## Polar metabolites across normal colon and left- and right-sided colorectal adenocarcinomas in humans (HILIC, negative mode)

Tumour and adjacent normal colon tissue were collected from patients with left-sided tubular adenocarcinoma, right-sided tubular adenocarcinoma or right-sided mucinous adenocarcinoma. Right-sided and left-sided colon cancers differ in embryological origin and molecular features. Mucinous adenocarcinomas are defined by abundant extracellular mucin. Polar metabolites were profiled by hydrophilic interaction chromatography and mass spectrometry.

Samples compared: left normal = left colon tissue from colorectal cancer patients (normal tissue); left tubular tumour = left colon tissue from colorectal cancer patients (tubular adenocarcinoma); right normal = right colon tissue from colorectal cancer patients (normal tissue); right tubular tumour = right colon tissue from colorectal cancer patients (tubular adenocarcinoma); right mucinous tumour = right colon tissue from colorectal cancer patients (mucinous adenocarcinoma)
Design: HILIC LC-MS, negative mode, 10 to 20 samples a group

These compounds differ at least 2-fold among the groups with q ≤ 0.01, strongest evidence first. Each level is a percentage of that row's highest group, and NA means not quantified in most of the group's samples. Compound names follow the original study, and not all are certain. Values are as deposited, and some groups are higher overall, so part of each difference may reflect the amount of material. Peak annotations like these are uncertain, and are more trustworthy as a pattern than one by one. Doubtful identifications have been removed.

| name | left normal | left tubular tumour | right normal | right tubular tumour | right mucinous tumour |
| --- | --- | --- | --- | --- | --- |
| Uracil | 36 | 100 | 21 | 58 | 58 |
| LPI 18:0 | 11 | 49 | 32 | 100 | 70 |
| gamma-Glu-Asp | 37 | 99 | 22 | 100 | 41 |
| S-Cysteinosuccinic acid | 20 | 82 | 33 | 75 | 100 |
| Glycerophosphoglycerol | 33 | 100 | 28 | 42 | 45 |
| Orotic acid | 20 | 79 | 31 | 86 | 100 |
| Succinyladenosine | 25 | 100 | 26 | 66 | 51 |
| LPI 18:2 | 47 | 100 | 19 | 50 | 67 |
| UDP-N-acetylglucosamine | 21 | 100 | 34 | 85 | 49 |
| Deoxyinosine | 18 | 100 | 25 | 55 | 43 |
| N-Acetylneuraminic acid | 81 | 74 | 32 | 45 | 100 |
| GMP | 24 | 100 | 38 | 72 | 73 |
| 2-Oxoglutaric acid | 100 | 95 | 40 | 66 | 48 |

Several nucleotide-related compounds are lowest in both normal tissues and higher in the tumours, including uracil, orotic acid, deoxyinosine, GMP and succinyladenosine, which is consistent with active nucleotide metabolism in proliferating tissue. N-Acetylneuraminic acid is highest in the mucinous tumours, while 2-oxoglutarate is highest on the left side, in normal and tumour tissue alike. Tumour and normal samples differ in their mix of epithelium, stroma and mucin, which affects all of these comparisons.